Title: 2-Pyrrolidinone

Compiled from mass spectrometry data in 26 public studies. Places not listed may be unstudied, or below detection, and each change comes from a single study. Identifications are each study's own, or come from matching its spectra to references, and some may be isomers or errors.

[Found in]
* blood plasma (Homo sapiens) — 5 studies
* blood serum (Homo sapiens) — 5 studies
* blood serum (Mus musculus) — 3 studies
* feces (Homo sapiens) — 2 studies
* seed (Amaranthus caudatus) — 1 study
* seed (Amaranthus cruentus) — 1 study
* seed (Amaranthus hypochondriacus) — 1 study
* taproot (Beta vulgaris) — 1 study
* cecal contents (Gallus gallus) — 1 study
* urine (Homo sapiens) — 1 study
* colostrum (Homo sapiens) — 1 study
* blood plasma (Mus musculus) — 1 study
* fetal serum (Mus musculus) — 1 study
* grain (Oryza sativa) — 1 study
* tuber (Solanum tuberosum) — 1 study
* leaf (Vitis vinifera) — 1 study
* supragingival dental plaque (microbial community with Homo sapiens) — 1 study
* stinky tofu brine (microbial community with Glycine max) — 1 study

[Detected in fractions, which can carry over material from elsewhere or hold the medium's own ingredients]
* cultured cells, culture medium (Enterococcus faecalis) — 1 study
* cultured cells, culture medium (Morganella morganii) — 1 study
* cultured cells, culture medium (Proteus mirabilis) — 1 study
* cultured cells, culture medium (Providencia stuartii) — 1 study
* cultured cells, culture medium (Staphylococcus aureus) — 1 study

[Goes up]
* day 21 vs day 10 of experimental autoimmune myocarditis, vehicle-treated — blood plasma of male BALB/c mice with experimental autoimmune myocarditis — 6.7-fold (n=6)
* esca scorched leaves vs healthy vines — leaves of field-grown Vitis vinifera 'Malvasia Fina' vines — 5.7-fold (n=6)
* esca scorched vs chlorotic leaves — leaves of field-grown Vitis vinifera 'Malvasia Fina' vines — 4.8-fold (n=6)
* cultivar Hopi Red Dye vs Golden Giant — mature grains of Amaranthus cruentus — 1.8-fold (n=3)

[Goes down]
* 60 days vs 0 days of fermentation — Changsha stinky tofu fermentation brine — 3.5-fold (n=6)
* CE3027 scion vs CE3130 scion, both on CE3130 rootstock — tubers of greenhouse-grown diploid potato lines — 1.6-fold (n=5)
* CE3130 scion vs CE3027 scion, both on CE3027 rootstock — tubers of greenhouse-grown diploid potato lines — 1.7-fold (n=5)